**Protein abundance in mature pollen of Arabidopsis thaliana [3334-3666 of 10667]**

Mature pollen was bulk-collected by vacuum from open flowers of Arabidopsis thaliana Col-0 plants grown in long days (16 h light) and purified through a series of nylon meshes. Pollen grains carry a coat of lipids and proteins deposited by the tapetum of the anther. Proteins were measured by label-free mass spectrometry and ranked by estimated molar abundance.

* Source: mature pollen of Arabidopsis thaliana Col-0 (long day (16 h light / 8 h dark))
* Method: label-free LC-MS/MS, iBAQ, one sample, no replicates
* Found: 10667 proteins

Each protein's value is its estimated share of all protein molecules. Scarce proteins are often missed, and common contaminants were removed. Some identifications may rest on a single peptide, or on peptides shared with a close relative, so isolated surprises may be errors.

| rank | gene | protein | share (ppm) |
| --- | --- | --- | --- |
| 3334 | ACA4 | Calcium-transporting ATPase 4, plasma membrane-type | 20 |
| 3335 | At1g21370 | (thale cress) hypothetical protein | 20 |
| 3336 | At1g07990 | Uncharacterized protein At1g07990 | 20 |
| 3337 | CALS10 | Callose synthase 10 | 20 |
| 3338 | RPN3B | 26S proteasome non-ATPase regulatory subunit 3 homolog B | 20 |
| 3339 | BSL1 | Serine/threonine-protein phosphatase BSL1 | 20 |
| 3340 | ICP55 | Intermediate cleaving peptidase 55, mitochondrial | 20 |
| 3341 | At1g43860 | At1g43860 | 20 |
| 3342 | NUP62 | Nuclear pore complex protein NUP62 | 20 |
| 3343 | RPN9A | 26S proteasome non-ATPase regulatory subunit 13 homolog A | 20 |
| 3344 | MOB1A | MOB kinase activator-like 1A | 20 |
| 3345 | G6PD1 | Glucose-6-phosphate 1-dehydrogenase 1, chloroplastic | 20 |
| 3346 | At3g62010 | Metal ion-binding protein | 20 |
| 3347 | At5g19050 | Uncharacterized protein | 20 |
| 3348 | AT2G04280 |  | 20 |
| 3349 | At2g19490 | DNA repair protein recA homolog 3, mitochondrial | 20 |
| 3350 | XPD | General transcription and DNA repair factor IIH helicase subunit XPD | 20 |
| 3351 | At1g22100 | Inositol-pentakisphosphate 2-kinase | 20 |
| 3352 | At5g48350 | exoribonuclease II | 20 |
| 3353 | At5g16940 | Carbon-sulfur lyase | 20 |
| 3354 | At2g20560 | J domain-containing protein | 20 |
| 3355 | CYCLASE3 | Cyclase-like protein 3 | 20 |
| 3356 | AHA8 | ATPase 8, plasma membrane-type | 20 |
| 3357 | CALS11 | Callose synthase 11 | 20 |
| 3358 | EML | Embryogenesis-like protein | 20 |
| 3359 | ENDO1 | Endonuclease 1 | 20 |
| 3360 | At4g32930 | Uncharacterized protein | 19 |
| 3361 | MLO5 | MLO-like protein 5 | 19 |
| 3362 | At3g02770 | Putative 4-hydroxy-4-methyl-2-oxoglutarate aldolase 1 | 19 |
| 3363 | SFH3 | Phosphatidylinositol/phosphatidylcholine transfer protein SFH3 | 19 |
| 3364 | ALG3 | Dol-P-Man:Man(5)GlcNAc(2)-PP-Dol alpha-1,3-mannosyltransferase | 19 |
| 3365 | CURT1D | Protein CURVATURE THYLAKOID 1D, chloroplastic | 19 |
| 3366 | At2g28120 | Uncharacterized protein | 19 |
| 3367 | HSP90-1 | Heat shock protein 90-1 | 19 |
| 3368 | At5g01700 | Probable protein phosphatase 2C 65 | 19 |
| 3369 | At3g05180 | GDSL esterase/lipase At3g05180 | 19 |
| 3370 | At2g35040 | MGS-like domain-containing protein | 19 |
| 3371 | UBA2 | Ubiquitin-activating enzyme E1 2 | 19 |
| 3372 | PCNA2 | Proliferating cell nuclear antigen 2 | 19 |
| 3373 | VPS41 | Vacuolar protein sorting-associated protein 41 homolog | 19 |
| 3374 | At1g19450 | Sugar transporter ERD6-like 4 | 19 |
| 3375 | AXR1 | NEDD8-activating enzyme E1 regulatory subunit AXR1 | 19 |
| 3376 | ABCB4 | ABC transporter B family member 4 | 19 |
| 3377 | SAP130A |  | 19 |
| 3378 | CPK6 | Calcium-dependent protein kinase 6 | 19 |
| 3379 | At4g32610 | Copper ion binding protein | 19 |
| 3380 | At3g14920 | Peptide N-acetyl-beta-D-glucosaminyl asparaginase amidase A N-terminal domain-containing protein | 19 |
| 3381 | At2g40230 | (thale cress) hypothetical protein | 19 |
| 3382 | At5g54095 | Proteoglycan-like protein | 19 |
| 3383 | RBOHJ | Putative respiratory burst oxidase homolog protein J | 19 |
| 3384 | TDX | TPR repeat-containing thioredoxin TDX | 19 |
| 3385 | OPR1 | 12-oxophytodienoate reductase 1 | 19 |
| 3386 | At2g01080 | Expressed protein | 19 |
| 3387 | CSN6A | COP9 signalosome complex subunit 6a | 19 |
| 3388 | LTP6 | Non-specific lipid-transfer protein 6 | 19 |
| 3389 | MIOX4 | Inositol oxygenase 4 | 19 |
| 3390 | RABH1C | Ras-related protein RABH1c | 19 |
| 3391 | CRRSP19 | Putative cysteine-rich repeat secretory protein 19 | 19 |
| 3392 | PCR12 | Protein PLANT CADMIUM RESISTANCE 12 | 19 |
| 3393 | At3g21000 | Gag-Pol-related retrotransposon family protein | 19 |
| 3394 | GRF6 | 14-3-3-like protein G-BOX factor 14 lambda | 19 |
| 3395 | At5g40620 | (thale cress) hypothetical protein | 19 |
| 3396 | At2g32600 | At2g32600/T26B15.16 | 19 |
| 3397 | At4g13450 | Adenine nucleotide alpha hydrolases-like superfamily protein | 19 |
| 3398 | SUFE1 | SufE-like protein 1, chloroplastic/mitochondrial | 19 |
| 3399 | CYP71A27 | Cytochrome P450 71A27 | 19 |
| 3400 | MUCI70 | Probable hexosyltransferase MUCI70 | 19 |
| 3401 | GATB | Glutamyl-tRNA(Gln) amidotransferase subunit B, chloroplastic/mitochondrial | 19 |
| 3402 | SEC61G3 | Protein transport protein Sec61 subunit gamma-3 | 19 |
| 3403 | FTRC | Ferredoxin-thioredoxin reductase catalytic chain, chloroplastic | 19 |
| 3404 | XRN3 | 5'-3' exoribonuclease 3 | 19 |
| 3405 | RALFL26 | Protein RALF-like 26 | 19 |
| 3406 | At1g12570 | At1g12570 | 19 |
| 3407 | EDA30 | Protein EMBRYO SAC DEVELOPMENT ARREST 30 | 19 |
| 3408 | AMY3 | Alpha-amylase 3, chloroplastic | 19 |
| 3409 | IPMS2 | 2-isopropylmalate synthase 2, chloroplastic | 19 |
| 3410 | At5g25340 | SNRNP25 ubiquitin-like domain-containing protein | 19 |
| 3411 | At3g02420 | AT3g02420/F16B3_5 | 19 |
| 3412 | TOPP9 | Serine/threonine-protein phosphatase PP1 isozyme 9 | 19 |
| 3413 | AT5G04480 |  | 19 |
| 3414 | VPS39 | Vacuolar sorting protein 39 | 19 |
| 3415 | GCS1 | Mannosyl-oligosaccharide glucosidase GCS1 | 19 |
| 3416 | At1g55265 | Uncharacterized protein | 19 |
| 3417 | CML50 | Probable calcium-binding protein CML50 | 19 |
| 3418 | NPF8.3 | Protein NRT1/ PTR FAMILY 8.3 | 19 |
| 3419 | At1g55560 | (thale cress) hypothetical protein | 19 |
| 3420 | At3g10210 | (thale cress) hypothetical protein | 19 |
| 3421 | CYP23 | Peptidyl-prolyl cis-trans isomerase CYP23 | 19 |
| 3422 | TPPF | Probable trehalose-phosphate phosphatase F | 19 |
| 3423 | DHDPS1 | 4-hydroxy-tetrahydrodipicolinate synthase 1, chloroplastic | 19 |
| 3424 | LIF2 | Heterogeneous nuclear ribonucleoprotein Q | 19 |
| 3425 | At4g11160 | Translation initiation factor IF-2, mitochondrial | 19 |
| 3426 | TOL9 | TOM1-like protein 9 | 19 |
| 3427 | At5g57200 | Putative clathrin assembly protein At5g57200 | 19 |
| 3428 | At3g13800 | At3g13800 | 19 |
| 3429 | At1g79390 | (thale cress) hypothetical protein | 19 |
| 3430 | LSM8 | Sm-like protein LSM8 | 19 |
| 3431 | At1g02080 | Uncharacterized protein At1g02080 | 19 |
| 3432 | At5g17060 | ADP-ribosylation factor | 19 |
| 3433 | HSCB | Iron-sulfur cluster co-chaperone protein HscB homolog | 19 |
| 3434 | ATTI1 | Defensin-like protein 195 | 19 |
| 3435 | VAMP713 | Vesicle-associated membrane protein 713 | 19 |
| 3436 | At3g05520 | F-actin-capping protein subunit alpha | 19 |
| 3437 | At3g54040 | PAR1 protein | 19 |
| 3438 | At3g58140 | Phenylalanine--tRNA ligase, chloroplastic/mitochondrial | 18 |
| 3439 | At3g05190 | Branched-chain-amino-acid aminotransferase-like protein 1 | 18 |
| 3440 | CHIB1 | Acidic endochitinase | 18 |
| 3441 | At1g26160 | 5'-deoxynucleotidase | 18 |
| 3442 | SYP42 | Syntaxin-42 | 18 |
| 3443 | At1g08040 | Trimethylguanosine synthase (DUF707) | 18 |
| 3444 | RBP47B' | Polyadenylate-binding protein RBP47B' | 18 |
| 3445 | GPAT9 | Glycerol-3-phosphate acyltransferase 9 | 18 |
| 3446 | PUX2 | Plant UBX domain-containing protein 2 | 18 |
| 3447 | At3g07180 | GPI transamidase component PIG-S-like protein | 18 |
| 3448 | At2g16460 | Uncharacterized protein | 18 |
| 3449 | CSLA2 | Glucomannan 4-beta-mannosyltransferase 2 | 18 |
| 3450 | At3g18790 | (thale cress) hypothetical protein | 18 |
| 3451 | PUX4 | Plant UBX domain-containing protein 4 | 18 |
| 3452 | MSRB5 | Peptide methionine sulfoxide reductase B5 | 18 |
| 3453 | ENODL14 | Early nodulin-like protein 14 | 18 |
| 3454 | COPT1 | Copper transporter 1 | 18 |
| 3455 | PER24 | Peroxidase 24 | 18 |
| 3456 | RUS6 | Protein root UVB sensitive 6 | 18 |
| 3457 | MEE23 | Monolignol oxidoreductase AtBBE-like 15 | 18 |
| 3458 | COX19-2 |  | 18 |
| 3459 | FUT2 | Fucosyltransferase 2 | 18 |
| 3460 | At2g23940 | Transmembrane protein | 18 |
| 3461 | VPS24-1 | Vacuolar protein sorting-associated protein 24 homolog 1 | 18 |
| 3462 | SAT32 |  | 18 |
| 3463 | At5g13980 | Probable alpha-mannosidase At5g13980 | 18 |
| 3464 | PCO3 | Plant cysteine oxidase 3 | 18 |
| 3465 | NDB4 | External alternative NAD(P)H-ubiquinone oxidoreductase B4, mitochondrial | 18 |
| 3466 | AER | NADPH-dependent oxidoreductase 2-alkenal reductase | 18 |
| 3467 | At3g08980 | Mitochondrial inner membrane protease subunit 2 | 18 |
| 3468 | TPS11 | Probable alpha,alpha-trehalose-phosphate synthase [UDP-forming] 11 | 18 |
| 3469 | UAH | Ureidoglycolate hydrolase | 18 |
| 3470 | VCR | Varicose-related protein | 18 |
| 3471 | VPS9A | Vacuolar protein sorting-associated protein 9A | 18 |
| 3472 | At4g15120 | VQ domain-containing protein | 18 |
| 3473 | At5g49930 | Uncharacterized protein At5g49930 | 18 |
| 3474 | At2g41040 | Uncharacterized methyltransferase At2g41040, chloroplastic | 18 |
| 3475 | At4g16695 | Transmembrane protein | 18 |
| 3476 | NPSN11 | Novel plant SNARE 11 | 18 |
| 3477 | AVT1C | Amino acid transporter AVT1C | 18 |
| 3478 | At5g06110 | Cell division related protein-like | 18 |
| 3479 | At3g17900 | AT3g17900/MEB5_12 | 18 |
| 3480 | At5g10050 | 3-oxoacyl-[acyl-carrier-protein] reductase | 18 |
| 3481 | At2g34030 | Calcium-binding EF-hand family protein | 18 |
| 3482 | GSTT3 | Glutathione S-transferase T3 | 18 |
| 3483 | BOR7 | Probable boron transporter 7 | 18 |
| 3484 | RRT4 | Rhamnogalacturonan I rhamnosyltransferase 1 | 18 |
| 3485 | RAF20 | RAF-like serine/threonine-protein kinase 20 | 18 |
| 3486 | At5g16040 | At5g16040 | 18 |
| 3487 | At5g52890 | AT hook motif-containing protein | 18 |
| 3488 | PP2C6 | Probable protein phosphatase 2C 48 | 18 |
| 3489 | At1g14650 | Probable splicing factor 3A subunit 1 | 18 |
| 3490 | AT5G51400 |  | 18 |
| 3491 | TRO | Protein TRAUCO | 18 |
| 3492 | ASB1 | Anthranilate synthase beta subunit 1, chloroplastic | 18 |
| 3493 | At5g07960 | Protein Asterix | 18 |
| 3494 | At3g59500 | Integral membrane HRF1 family protein | 18 |
| 3495 | At1g43900 | Probable protein phosphatase 2C 11 | 18 |
| 3496 | SULTR1;3 | Sulfate transporter 1.3 | 18 |
| 3497 | 5FCL | 5-formyltetrahydrofolate cyclo-ligase, mitochondrial | 18 |
| 3498 | GALT5 | Hydroxyproline O-galactosyltransferase GALT5 | 18 |
| 3499 | HVA22K | HVA22-like protein k | 18 |
| 3500 | At3g12870 | Transmembrane protein | 18 |
| 3501 | TOL3 | TOM1-like protein 3 | 18 |
| 3502 | DIT1 | Dicarboxylate transporter 1, chloroplastic | 18 |
| 3503 | At1g27700 | AT1G27700 protein | 18 |
| 3504 | ALG11 | GDP-Man:Man(3)GlcNAc(2)-PP-Dol alpha-1,2-mannosyltransferase | 18 |
| 3505 | At1g51990 | O-methyltransferase family protein | 18 |
| 3506 | MSR1 | Protein MANNAN SYNTHESIS-RELATED 1 | 18 |
| 3507 | HISN3 | 1-(5-phosphoribosyl)-5-[(5-phosphoribosylamino)methylideneamino] imidazole-4-carboxamide isomerase HISN3, chloroplastic | 18 |
| 3508 | At1g44820 | At1g44820 | 18 |
| 3509 | AAE15 | Long-chain-fatty-acid--[acyl-carrier-protein] ligase AEE15, chloroplastic | 18 |
| 3510 | At2g21590 | Probable glucose-1-phosphate adenylyltransferase large subunit, chloroplastic | 18 |
| 3511 | COX11 | Cytochrome c oxidase assembly protein COX11, mitochondrial | 18 |
| 3512 | MYOB5 | Probable myosin-binding protein 5 | 18 |
| 3513 | At5g11340 | Acyl-CoA N-acyltransferases (NAT) superfamily protein | 18 |
| 3514 | SLP2 | Shewanella-like protein phosphatase 2 | 18 |
| 3515 | NUP98A | Nuclear pore complex protein NUP98A | 18 |
| 3516 | SEC5B | Exocyst complex component SEC5B | 18 |
| 3517 | AMT1-1 | Ammonium transporter 1 member 1 | 18 |
| 3518 | At3g01800 | Ribosome-recycling factor, chloroplastic | 18 |
| 3519 | At1g17540 | RING-type E3 ubiquitin transferase | 18 |
| 3520 | GNAT8 | GCN5-related N-acetyltransferase 8 | 18 |
| 3521 | At2g38500 | (thale cress) hypothetical protein | 18 |
| 3522 | KPHMT2 | 3-methyl-2-oxobutanoate hydroxymethyltransferase 2, mitochondrial | 18 |
| 3523 | IPK | Isopentenyl phosphate kinase | 17 |
| 3524 | At2g18245 | Alpha/beta-Hydrolases superfamily protein | 17 |
| 3525 | CML17 | Probable calcium-binding protein CML17 | 17 |
| 3526 | ANX2 | Receptor-like protein kinase ANXUR2 | 17 |
| 3527 | EMB1241 |  | 17 |
| 3528 | DSPTP1 | Dual specificity protein phosphatase 1 | 17 |
| 3529 | PLC4 | Phosphoinositide phospholipase C 4 | 17 |
| 3530 | CBSCBSPB1 | CBS domain-containing protein CBSCBSPB1 | 17 |
| 3531 | UGT76D1 | UDP-glycosyltransferase 76D1 | 17 |
| 3532 | SURF1 | Surfeit locus protein 1 | 17 |
| 3533 | At2g26680 | Expressed protein | 17 |
| 3534 | QSOX1 | Sulfhydryl oxidase 1 | 17 |
| 3535 | GGH2 | Gamma-glutamyl hydrolase 2 | 17 |
| 3536 | At4g22530 | S-adenosyl-L-methionine-dependent methyltransferases superfamily protein | 17 |
| 3537 | At1g32928 | Avr9/Cf-9 rapidly elicited protein | 17 |
| 3538 | At5g25070 | Neurofilament light protein | 17 |
| 3539 | CSP3 | Cold shock domain-containing protein 3 | 17 |
| 3540 | ALG9 | Alpha-1,2-mannosyltransferase ALG9 | 17 |
| 3541 | CPK4 | Calcium-dependent protein kinase 4 | 17 |
| 3542 | MSRB2 | Peptide methionine sulfoxide reductase B2, chloroplastic | 17 |
| 3543 | At3g47610 | (thale cress) hypothetical protein | 17 |
| 3544 | RIBA1 | Bifunctional riboflavin biosynthesis protein RIBA 1, chloroplastic | 17 |
| 3545 | AT5G35430 |  | 17 |
| 3546 | RH40 | DEAD-box ATP-dependent RNA helicase 40 | 17 |
| 3547 | At1g72170 | MICOS complex subunit Mic10 | 17 |
| 3548 | TAF15B | Transcription initiation factor TFIID subunit 15b | 17 |
| 3549 | TOC132 | Translocase of chloroplast 132, chloroplastic | 17 |
| 3550 | ATMAP4K |  | 17 |
| 3551 | SKIP | SNW/SKI-interacting protein | 17 |
| 3552 | At2g24990 | Serine/threonine-protein kinase RIO1 | 17 |
| 3553 | PUX1 | Plant UBX domain-containing protein 1 | 17 |
| 3554 | CPA | N-carbamoylputrescine amidase | 17 |
| 3555 | MEE4 | NADH dehydrogenase [ubiquinone] 1 alpha subcomplex subunit 13-A | 17 |
| 3556 | At5g50840 | Alpha-taxilin-like protein | 17 |
| 3557 | MAG2 | RINT1-like protein MAG2 | 17 |
| 3558 | KIN5A | Kinesin-like protein KIN-5A | 17 |
| 3559 | AT4G16960 |  | 17 |
| 3560 | AT3G11450 |  | 17 |
| 3561 | ATO | Splicing factor SF3a60 homolog | 17 |
| 3562 | ADF2 | Actin-depolymerizing factor 2 | 17 |
| 3563 | FTSH11 | ATP-dependent zinc metalloprotease FTSH 11, chloroplastic/mitochondrial | 17 |
| 3564 | At1g75140 | Uncharacterized membrane protein At1g75140 | 17 |
| 3565 | At2g39270 | Probable adenylate kinase 6, chloroplastic | 17 |
| 3566 | PHOT1 | Phototropin-1 | 17 |
| 3567 | At1g71790 | F-actin-capping protein subunit beta | 17 |
| 3568 | At3g28720 | (thale cress) hypothetical protein | 17 |
| 3569 | At1g70570 | Anthranilate phosphoribosyltransferase | 17 |
| 3570 | At4g16580 | Probable protein phosphatase 2C 55 | 17 |
| 3571 | IGPS | Indole-3-glycerol phosphate synthase, chloroplastic | 17 |
| 3572 | FIS1B | Mitochondrial fission 1 protein B | 17 |
| 3573 | PA200 | Proteasome activator subunit 4 | 17 |
| 3574 | BLOS2 | Biogenesis of lysosome-related organelles complex 1 subunit 2 | 17 |
| 3575 | FKBP65 | Peptidyl-prolyl cis-trans isomerase FKBP65 | 17 |
| 3576 | At1g22800 | Putative methyltransferase At1g22800, mitochondrial | 17 |
| 3577 | MAP65-9 | 65-kDa microtubule-associated protein 9 | 17 |
| 3578 | At3g11930 | UspA domain-containing protein | 17 |
| 3579 | At3g62240 | Putative zinc-finger protein | 17 |
| 3580 | TRS120 | Trafficking protein particle complex II-specific subunit 120 homolog | 17 |
| 3581 | At1g06070 | BZIP domain-containing protein | 17 |
| 3582 | GPX8 | Probable glutathione peroxidase 8 | 17 |
| 3583 | At2g33590 | CRL1 | 17 |
| 3584 | At1g67420 | Zn-dependent exopeptidases superfamily protein | 17 |
| 3585 | At3g27570 | AT3g27570/MMJ24_12 | 17 |
| 3586 | GPX5 | Probable glutathione peroxidase 5 | 17 |
| 3587 | At5g46620 | (thale cress) hypothetical protein | 17 |
| 3588 | At4g36440 | G-protein coupled receptor | 17 |
| 3589 | RGLG2 | E3 ubiquitin-protein ligase RGLG2 | 17 |
| 3590 | At1g11040 | DNAJ chaperone C-terminal domain-containing protein | 17 |
| 3591 | At4g34310 | Alpha/beta-Hydrolases superfamily protein | 17 |
| 3592 | At5g16890 | Exostosin family protein | 17 |
| 3593 | At5g24130 | Polypyrimidine tract-binding-like protein | 17 |
| 3594 | BIG2 | Brefeldin A-inhibited guanine nucleotide-exchange protein 2 | 17 |
| 3595 | AT1G50120 |  | 17 |
| 3596 | SCPL38 | Serine carboxypeptidase-like 38 | 17 |
| 3597 | At2g30880 | Uncharacterized protein At2g30880 | 17 |
| 3598 | MNS3 | Mannosyl-oligosaccharide 1,2-alpha-mannosidase MNS3 | 17 |
| 3599 | At5g14170 | SWI/SNF complex component SNF12 homolog | 17 |
| 3600 | At5g19151 | Uncharacterized protein | 17 |
| 3601 | AT2G43230 |  | 17 |
| 3602 | XI-B | Myosin-8 | 17 |
| 3603 | At3g52460 | Late embryogenesis abundant protein LEA-2 subgroup domain-containing protein | 17 |
| 3604 | QSOX2 | Sulfhydryl oxidase 2 | 17 |
| 3605 | At3g62310 | Probable pre-mRNA-splicing factor ATP-dependent RNA helicase DEAH2 | 17 |
| 3606 | IPI:F1 |  | 17 |
| 3607 | BGAL9 | Beta-galactosidase 9 | 17 |
| 3608 | At3g53390 | Transducin/WD40 repeat-like superfamily protein | 16 |
| 3609 | GFA2 | Chaperone protein dnaJ GFA2, mitochondrial | 16 |
| 3610 | ASHR2 | Histone-lysine N-methyltransferase ASHR2 | 16 |
| 3611 | At1g13860 | Probable methyltransferase PMT4 | 16 |
| 3612 | At1g75680 | Endoglucanase 10 | 16 |
| 3613 | At3g56820 | AT3g56820/T8M16_150 | 16 |
| 3614 | PFP-ALPHA2 | Pyrophosphate--fructose 6-phosphate 1-phosphotransferase subunit alpha 2 | 16 |
| 3615 | FTCD-L | Formiminotransferase cyclodeaminase-like protein | 16 |
| 3616 | PUX8 | Plant UBX domain-containing protein 8 | 16 |
| 3617 | ABCI7 | Protein ABCI7, chloroplastic | 16 |
| 3618 | At1g06010 | Basic leucine zipper/W2 domain protein | 16 |
| 3619 | At1g04970 | Putative BPI/LBP family protein At1g04970 | 16 |
| 3620 | At5g15680 | (thale cress) hypothetical protein | 16 |
| 3621 | CRRSP13 | Putative cysteine-rich repeat secretory protein 13 | 16 |
| 3622 | PUX11 | Plant UBX domain-containing protein 11 | 16 |
| 3623 | At4g20800 | Berberine bridge enzyme-like 17 | 16 |
| 3624 | At5g53180 | Polypyrimidine tract-binding protein homolog 2 | 16 |
| 3625 | OFUT7 | O-fucosyltransferase 7 | 16 |
| 3626 | FATA2 | Oleoyl-acyl carrier protein thioesterase 2, chloroplastic | 16 |
| 3627 | LOH1 | Ceramide synthase LOH1 | 16 |
| 3628 | At1g06750 | P-loop containing nucleoside triphosphate hydrolases superfamily protein | 16 |
| 3629 | At1g16000 | GAG1At protein | 16 |
| 3630 | At1g67920 | Uncharacterized protein | 16 |
| 3631 | At5g15870 | glucan endo-1,3-beta-D-glucosidase | 16 |
| 3632 | MTN1 | 5'-methylthioadenosine nucleosidase | 16 |
| 3633 | AT5G43140 |  | 16 |
| 3634 | At5g55060 | Uncharacterized protein At5g55060 | 16 |
| 3635 | NRPB11 | DNA-directed RNA polymerases II, IV and V subunit 11 | 16 |
| 3636 | At1g30890 | Integral membrane HRF1 family protein | 16 |
| 3637 | ASE1 | Amidophosphoribosyltransferase 1, chloroplastic | 16 |
| 3638 | At1g29120 | DUF676 domain-containing protein | 16 |
| 3639 | APR3 | 5'-adenylylsulfate reductase 3, chloroplastic | 16 |
| 3640 | TBL14 | Protein trichome birefringence-like 14 | 16 |
| 3641 | VPS52 | Vacuolar protein sorting-associated protein 52 A | 16 |
| 3642 | PSD3 | Phosphatidylserine decarboxylase proenzyme 3 | 16 |
| 3643 | RTNLB4 | Reticulon-like protein B4 | 16 |
| 3644 | At1g16270 | Putative Ser/Thr protein kinase | 16 |
| 3645 | At2g38000 | Chaperone protein dnaJ-like protein | 16 |
| 3646 | At4g21570 | Organic solute transporter ostalpha protein (DUF300) | 16 |
| 3647 | HOZ | Non-canonical heme oxygenase HOZ, chloroplastic | 16 |
| 3648 | At5g15880 | At5g15880 | 16 |
| 3649 | RPN2B | 26S proteasome non-ATPase regulatory subunit 1 homolog B | 16 |
| 3650 | NMT3 | Phosphoethanolamine N-methyltransferase 3 | 16 |
| 3651 | At5g25770 | Alpha/beta-Hydrolases superfamily protein | 16 |
| 3652 | At1g64300 | At1g64300/F15H21_13 | 16 |
| 3653 | At5g66550 | Maf-like protein | 16 |
| 3654 | NHX4 | Sodium/hydrogen exchanger 4 | 16 |
| 3655 | PPCS1 | Phosphopantothenate--cysteine ligase 1 | 16 |
| 3656 | CID4 | Polyadenylate-binding protein-interacting protein 4 | 16 |
| 3657 | At1g66080 | Uncharacterized protein | 16 |
| 3658 | At5g10460 | At5g10460 | 16 |
| 3659 | TPST | Protein-tyrosine sulfotransferase | 16 |
| 3660 | RH20 | DEAD-box ATP-dependent RNA helicase 20 | 16 |
| 3661 | NFYB7 | Nuclear transcription factor Y subunit B-7 | 16 |
| 3662 | OPT2 | Oligopeptide transporter 2 | 16 |
| 3663 | LLG3 | GPI-anchored protein LLG3 | 16 |
| 3664 | OVA1 | Methionine--tRNA ligase, chloroplastic/mitochondrial | 16 |
| 3665 | At2g41600 | Mitochondrial glycoprotein family protein | 16 |
| 3666 | ESD4 | Ubiquitin-like-specific protease ESD4 | 16 |